**Liver metabolites of high- versus low-altitude Phrynocephalus vlangalii lizards (HILIC LC-MS, positive mode)**

Livers from adult male toad-headed lizards (Phrynocephalus vlangalii) caught at 4250 m and at 2960 m on the Qinghai–Tibet Plateau were profiled by untargeted hydrophilic-interaction LC-MS in positive ion mode. The two populations live under different oxygen pressure, temperature and UV exposure. Acylcarnitines, the fatty-acid carriers into mitochondria, and membrane phospholipids are among the compound classes measured.

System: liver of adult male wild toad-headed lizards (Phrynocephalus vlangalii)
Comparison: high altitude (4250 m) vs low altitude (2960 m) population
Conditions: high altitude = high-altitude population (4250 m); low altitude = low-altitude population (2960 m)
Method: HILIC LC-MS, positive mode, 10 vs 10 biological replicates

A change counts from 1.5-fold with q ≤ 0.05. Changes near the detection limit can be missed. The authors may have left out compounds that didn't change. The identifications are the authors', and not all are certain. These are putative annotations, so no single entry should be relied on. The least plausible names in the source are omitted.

Of 28 compounds tested, 12 were higher and 10 lower in “high altitude” than in “low altitude”.

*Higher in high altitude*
N-Acetylarginine: 4.2-fold, 10/10 agree; Ergothioneine: 3.8-fold, 9/10 agree; Formiminoglutamic acid: 3.4-fold, 10/10 agree; His-Ser: 3.2-fold, 9/10 agree; Anserine: 2.7-fold, 8/10 agree; PI 16:0_20:4: 2.5-fold, 9/10 agree; N-Acetylornithine: 2.5-fold, 10/10 agree; 2-Aminoadipic acid: 2.4-fold, 10/10 agree; PS 18:1_20:4: 1.9-fold, 10/10 agree; SM 18:1;O2/24:1: 1.8-fold, 9/10 agree; SM 18:1;O2/22:0: 1.7-fold, 10/10 agree; CAR 2:0: 1.7-fold, 8/10 agree.

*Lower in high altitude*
Guanine: 2.1-fold, 9/10 agree; LPC 22:6: 2.1-fold, 9/10 agree; CAR 18:1: 1.9-fold, 9/10 agree; LPC 20:4: 1.9-fold, 10/10 agree; CAR 16:0: 1.8-fold, 8/10 agree; Methionine: 1.8-fold, 9/10 agree; Glycerol 3-phosphate: 1.7-fold, 9/10 agree; LPE 18:2: 1.6-fold, 10/10 agree; N-Acetylhistidine: 1.6-fold, 10/10 agree; Sphingosine: 1.5-fold, 10/10 agree.

Several histidine-related compounds, including formiminoglutamic acid, anserine and the dipeptide His-Ser, are higher at high altitude. Long-chain acylcarnitines (CAR 16:0, CAR 18:1) and the lysophospholipids LPC 22:6 and LPC 20:4 are lower, while acetylcarnitine is higher. Ergothioneine is made only by fungi and bacteria and reaches animals through food, so its difference likely reflects diet at the two wild localities rather than altitude alone.